## Polar metabolites of rat INS-1 pancreatic beta-cells in standard culture medium, HILIC positive ion mode

INS-1 is a rat insulinoma-derived beta-cell line widely used to study insulin secretion. These cells were grown in RPMI-1640 with 11.1 mM glucose, 10% fetal bovine serum, pyruvate and beta-mercaptoethanol. After adhering overnight, they were given fresh standard medium for 24 h as the untreated reference in an experiment that raised or removed single essential amino acids. Polar extracts were analysed by hydrophilic-interaction liquid chromatography with tandem mass spectrometry in positive ion mode.

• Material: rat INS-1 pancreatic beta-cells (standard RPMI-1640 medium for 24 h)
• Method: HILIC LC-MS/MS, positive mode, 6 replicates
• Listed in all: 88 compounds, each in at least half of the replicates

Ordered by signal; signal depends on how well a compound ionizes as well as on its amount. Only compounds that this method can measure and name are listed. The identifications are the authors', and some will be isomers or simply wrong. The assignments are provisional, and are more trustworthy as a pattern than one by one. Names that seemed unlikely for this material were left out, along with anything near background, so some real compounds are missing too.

1. 5'-Methylthioadenosine
2. Phosphocholine
3. Glycerophosphocholine
4. Adenosine
5. Nicotinamide
6. Proline
7. LPC 16:0
8. LPC 18:0
9. AMP
10. Adenine
11. NAD+
12. Arginine
13. Cysteine-glutathione disulfide
14. Pyridoxine
15. ATP
16. LPC 14:0
17. Argininosuccinic acid
18. LPC O-16:0
19. Uracil
20. CAR 2:0
21. S-Adenosylmethionine
22. CDP
23. Glutamic acid
24. Glycerophosphoethanolamine
25. CAR 5:0
26. Hypoxanthine
27. NMN
28. Phosphocreatine
29. Tyrosine
30. Phenylalanine
31. LPC 18:2
32. Thiamine
33. DG 16:0_18:1
34. Glutathione disulfide
35. Citrulline
36. Valine
37. ADP-ribose
38. CTP
39. CMP
40. UDP-galactose
41. PC 18:1_18:1
42. CAR 3:0
43. Carbamoylaspartic acid
44. UMP
45. Glutamine
46. Glycerol 3-phosphate
47. Betaine
48. Ala-Lys
49. GDP
50. Asp-Asp
51. NADP+
52. Aspartic acid
53. PE P-18:0/22:6
54. Arg-Ala
55. Glu-Ala
56. N6,N6,N6-Trimethyllysine
57. PE 18:0_22:6
58. PC 16:0_18:1
59. Arg-Gln
60. Isocitric acid
61. Leu-Ser
62. 2-Phosphoglyceric acid
63. Sphingosine
64. Cytidine
65. Ile-Tyr
66. Acetyl-CoA
67. Arg-Asp
68. Glutathione
69. Val-Ala
70. Leu-Thr
71. Guanine
72. N-Acetylneuraminic acid
73. Glucosamine 6-phosphate
74. Riboflavin
75. Ala-Ile
76. Leu-Gln
77. CDP-ethanolamine
78. Dihydroxyacetone phosphate
79. S-Adenosylhomocysteine
80. CAR 6:0
81. Phe-Ala
82. Carnitine
83. Serine
84. Cer 18:1;O2/24:0
85. N-Acetylputrescine
86. Leu-Tyr
87. 1-Methyladenosine
88. CAR 14:0

Two groups of compounds lead the list: choline head-group metabolites (phosphocholine, glycerophosphocholine and several lysophosphatidylcholines) and adenine with its nucleosides and nucleotides (5'-methylthioadenosine, adenosine, AMP, adenine, NAD+, ATP). Positive-mode intensities depend strongly on how readily each compound ionizes, so the order does not reflect relative concentrations. Pyridoxine, nicotinamide and thiamine are ingredients of the culture medium, and part of their signal may be carried over from it.